## Small molecules in serum of control Wistar rats, positive-ion LC-MS

Adult Wistar rats that drank plain water served as controls in a model of alcohol dependence, in which other rats drank 6% ethanol for five weeks before withdrawal. Serum was collected by cardiac puncture and extracted with cold methanol. The extract was analysed by reverse-phase UPLC with Orbitrap mass spectrometry in positive-ion mode.

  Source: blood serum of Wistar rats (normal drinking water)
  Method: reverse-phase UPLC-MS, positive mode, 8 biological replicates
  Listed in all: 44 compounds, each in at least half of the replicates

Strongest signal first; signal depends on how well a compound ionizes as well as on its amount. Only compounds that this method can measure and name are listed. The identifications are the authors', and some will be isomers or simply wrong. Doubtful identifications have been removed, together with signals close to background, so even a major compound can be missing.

rank,name
1,Creatine
2,Proline
3,Carnitine
4,Betaine
5,Valine
6,Tyrosine
7,Glycerophosphocholine
8,Choline
9,Glutamine
10,Glutamic acid
11,Arginine
12,Sphingosine
13,LPC 14:0
14,Threonine
15,Creatinine
16,CAR 4:0
17,Lysine
18,Pipecolic acid
19,Pyroglutamic acid
20,Citrulline
21,CAR 3:0
22,Nicotinamide
23,Sphinganine
24,Taurine
25,2-Methylbutyrylcarnitine
26,Pantothenic acid
27,CAR 16:0
28,ADMA
29,SM 18:1;O2/16:0
30,Hippuric acid
31,Corticosterone
32,Serotonin
33,Allantoin
34,2-Aminoadipic acid
35,Ornithine
36,Phenylacetylglycine
37,Guanidoacetic acid
38,CAR 14:0
39,Taurocholic acid
40,CAR 12:0
41,LPE 16:1
42,CAR 10:0
43,Riboflavin
44,CAR 6:0

Creatine, free amino acids, carnitine, betaine and choline-containing compounds lead the list, and a series of short- and long-chain acylcarnitines is also present. Hippuric acid and phenylacetylglycine are glycine conjugates of aromatic acids that gut bacteria produce. Corticosterone, the main glucocorticoid in rats, was also detected.